**Metabolite levels across embryonic days 15, 21 and 27 in Yulin black duck skin (positive-mode LC-MS)**

Skin was sampled from female Yulin black duck embryos at embryonic days 15, 21 and 27, covering mid-incubation to shortly before hatching. Metabolites were profiled by untargeted reversed-phase LC-MS in positive ion mode.

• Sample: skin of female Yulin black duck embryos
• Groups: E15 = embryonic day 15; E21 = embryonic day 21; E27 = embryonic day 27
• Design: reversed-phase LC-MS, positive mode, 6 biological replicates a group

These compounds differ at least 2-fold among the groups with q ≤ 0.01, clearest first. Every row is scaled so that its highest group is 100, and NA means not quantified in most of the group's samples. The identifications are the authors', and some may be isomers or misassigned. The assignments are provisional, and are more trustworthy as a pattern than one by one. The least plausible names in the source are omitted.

| Compound | E15 | E21 | E27 |
| --- | --- | --- | --- |
| UDP | 100 | 21 | <1 |
| Tyrosine | 4 | 65 | 100 |
| Glutathione disulfide | 100 | 75 | 5 |
| CAR 14:1 | 7 | 6 | 100 |
| CAR 16:1 | 8 | 6 | 100 |
| CAR 18:2 | 8 | 10 | 100 |
| Guanosine | 100 | 57 | 21 |
| Pro-Ile | 16 | 54 | 100 |
| Biliverdin | 100 | 65 | 23 |
| CAR 16:0 | 14 | 26 | 100 |
| LPE 16:1 | 100 | 45 | 19 |
| Putrescine | 89 | 100 | 27 |
| CAR 4:0;OH | 17 | 100 | 28 |
| LPC 18:2 | 19 | 44 | 100 |
| N2,N2-Dimethylguanosine | 31 | 36 | 100 |
| N-Acetylneuraminic acid | 29 | 75 | 100 |
| CAR 18:1 | 22 | 22 | 100 |
| LPC 20:3 | 24 | 50 | 100 |
| Glucose 6-phosphate | 26 | 91 | 100 |
| MG 18:1 | 100 | 32 | 37 |
| Pantothenic acid | 68 | 100 | 34 |
| CAR 4:0 | 27 | 33 | 100 |
| Tryptophan | 49 | 100 | 34 |
| SDMA | 100 | 84 | 34 |
| LPC 14:0 | 100 | 45 | 40 |
| LPE 16:0 | 100 | 63 | 42 |
| Stearoyl ethanolamide | 51 | 50 | 100 |

Long-chain acylcarnitines (CAR 14:1, 16:1, 18:2, 18:1 and 16:0) are low at E15 and E21 and peak sharply at E27. This fits the late-incubation period when embryos rely on fatty acid oxidation of yolk lipids. UDP, oxidized glutathione, guanosine and biliverdin decline steadily with age, while tyrosine rises.